## Asn-Asp

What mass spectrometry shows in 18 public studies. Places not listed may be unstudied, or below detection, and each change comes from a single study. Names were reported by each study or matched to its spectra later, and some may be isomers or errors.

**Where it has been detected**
- fruiting body (Auricularia heimuer) [1 study]
- hindgut (Cyprinus carpio) [1 study]
- hindgut (Cyprinus carpio with Aeromonas hydrophila) [1 study]
- cecal contents (Gallus gallus) [1 study]
- liver (Gallus gallus) [1 study]
- tuber (Gastrodia elata with Heyndrickxia coagulans) [1 study]
- liver (Homo sapiens) [1 study]
- AGS cells (Homo sapiens) [1 study]
- seminal plasma (Homo sapiens) [1 study]
- feces (Homo sapiens) [1 study]
- heart left ventricle (Mus musculus) [1 study]
- intestine (Mus musculus) [1 study]
- intestinal contents (Mus musculus) [1 study]
- intestinal contents (Mus musculus with Escherichia coli) [1 study]
- colon contents (Mus musculus) [1 study]
- gill (Penaeus vannamei) [1 study]
- liver (Rattus norvegicus) [1 study]
- colon (Rattus norvegicus) [1 study]

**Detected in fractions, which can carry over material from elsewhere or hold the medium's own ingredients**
- cultured cells, culture medium (Enterococcus faecium) [1 study]
- cultured cells, culture medium (Lacticaseibacillus rhamnosus) [1 study]
- cultured cells, culture medium (Limosilactobacillus fermentum) [1 study]

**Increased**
- seminal plasma of men | gonadotropin-treated idiopathic hypogonadotropic hypogonadism vs healthy | 3.6× (n=13)